Metabolites in Prunus persica rootstock roots under a grafted Prunus mume 'Longyan' scion (negative-ion LC-MS)

Scions of the Japanese apricot cultivar 'Longyan' (Prunus mume) were grafted onto one-year-old peach (Prunus persica) rootstock cuttings and grown in pots in a greenhouse. Roots were harvested 125 days after grafting and profiled by untargeted reverse-phase LC-MS in negative ion mode. On this rootstock the plants grow taller than on a P. mume rootstock, so this material serves as the vigorous reference.

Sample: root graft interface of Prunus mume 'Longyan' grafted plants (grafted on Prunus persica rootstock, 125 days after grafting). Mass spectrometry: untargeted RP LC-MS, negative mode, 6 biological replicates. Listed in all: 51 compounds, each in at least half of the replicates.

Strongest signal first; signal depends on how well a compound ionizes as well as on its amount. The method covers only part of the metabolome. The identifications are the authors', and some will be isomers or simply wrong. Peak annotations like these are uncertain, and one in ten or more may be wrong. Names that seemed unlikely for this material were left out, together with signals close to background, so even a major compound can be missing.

Prulaurasin
Catechin
Malic acid
Citric acid
LPA 16:0
Procyanidin B2
LPA 18:2
Pentose
Dihydrokaempferol hexoside
Tryptophan
LPI 16:0
Amygdalin
LPA 18:1
Benzoic acid
LPA 18:0
Chlorogenic acid
LPG 16:0
2-Oxobutanoic acid
Aspartic acid
LPI 18:3
Gluconolactone
Fructose 1,6-bisphosphate
LPI 18:1
Rutin
2-Oxoglutaric acid
beta-Glucogallin
Protocatechuic acid
Ornithine
Galactopinitol B
LPG 18:3
LPG 18:1
Succinic acid
Trehalose
Uridine
Neochlorogenic acid
16-Hydroxyhexadecanoic acid
4-Hydroxycinnamic acid
Threonic acid
LPI 18:0
Pyroglutamic acid
Eriodictyol
Luteolin
UDP-galactose
2-Isopropylmalic acid
Ferulic acid
Shikimic acid
AMP
Quercitrin
N-Acetylglutamic acid
Kaempferol 3-O-(4-O-acetyl-6-O-p-coumaroyl)hexoside
Malonic acid

The list is led by prulaurasin, a cyanogenic glycoside typical of Prunus. Untargeted LC-MS may not separate it from its epimer prunasin. Catechin and procyanidin B2 follow, along with malic and citric acid, and the related cyanogen amygdalin and several lysophosphatidic acids are also detected.